Title: Tomatine

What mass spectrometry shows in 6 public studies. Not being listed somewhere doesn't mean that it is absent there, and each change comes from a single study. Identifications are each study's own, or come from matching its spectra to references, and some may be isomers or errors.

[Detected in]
fruit (Solanum lycopersicum): 2 studies
leaf (Solanum lycopersicum): 2 studies
leaf (Solanum habrochaites): 1 study
root tip (Solanum lycopersicum): 1 study
leaf (Solanum lycopersicum with Phytophthora infestans): 1 study
rhizosphere soil (microbial community with Solanum lycopersicum): 1 study
rhizosphere soil (microbial community with Solanum lycopersicum with Ralstonia solanacearum): 1 study

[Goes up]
Ralstonia solanacearum inoculated vs uninoculated, both at 25 °C — rhizosphere soil of tomato (Solanum lycopersicum) plants — 5.6-fold (n=6)
Ralstonia solanacearum inoculated vs uninoculated, both at 35 °C — rhizosphere soil of tomato (Solanum lycopersicum) plants — 5.8-fold (n=6)

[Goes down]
35 °C vs 25 °C, both inoculated with Ralstonia solanacearum — rhizosphere soil of tomato (Solanum lycopersicum) plants — 5.7-fold (n=6)